# Lipids detected by negative-mode reverse-phase LC-MS in plasma of lymphoma patients before CAR T-cell therapy who later achieved complete response

Blood plasma was collected from patients with relapsed or refractory large B-cell lymphoma on the day of, or shortly before, infusion of anti-CD19 chimeric antigen receptor (CAR) T cells given as standard of care. These patients went on to a complete response under the Lugano criteria. Lipids were profiled by untargeted reverse-phase liquid chromatography–mass spectrometry in negative ion mode and annotated against authentic standards and spectral libraries.

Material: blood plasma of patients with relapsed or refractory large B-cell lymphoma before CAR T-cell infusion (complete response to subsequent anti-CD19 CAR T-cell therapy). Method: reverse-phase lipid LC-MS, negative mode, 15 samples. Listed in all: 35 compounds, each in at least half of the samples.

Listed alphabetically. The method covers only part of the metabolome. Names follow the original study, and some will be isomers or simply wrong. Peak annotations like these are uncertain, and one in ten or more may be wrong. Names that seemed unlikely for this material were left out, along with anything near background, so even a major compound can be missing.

  Cer 34:1
  Cer 42:1
  FA 18:1
  FA 18:2
  FA 20:4
  FA 22:6
  GM3 18:1;O2/16:0
  GM3 18:1;O2/22:0
  GM3 18:1;O2/24:0
  GM3 18:1;O2/24:1
  HexCer 42:2;O2
  LPC P-18:0
  LPE 20:4
  LPI 18:0
  Palmitic acid
  PC 34:1
  PC 34:2
  PC 36:4
  PC 36:5
  PC 38:4
  PC 38:5
  PC 40:5
  PC O-34:1
  PC P-38:5
  PC P-38:6
  PE 36:1
  PE 36:4
  PE P-36:4
  PE P-38:4
  PE P-40:5
  PE P-40:6
  PI 36:4
  PI 38:4
  SM 33:2;O2
  SM 41:2

The detected lipids are mainly membrane glycerophospholipids, including diacyl and plasmalogen (P-) phosphatidylcholines and phosphatidylethanolamines and arachidonate-containing phosphatidylinositols, along with free fatty acids such as arachidonic and docosahexaenoic acid. Several GM3 gangliosides with different N-acyl chains were also detected, as expected for plasma lipoproteins.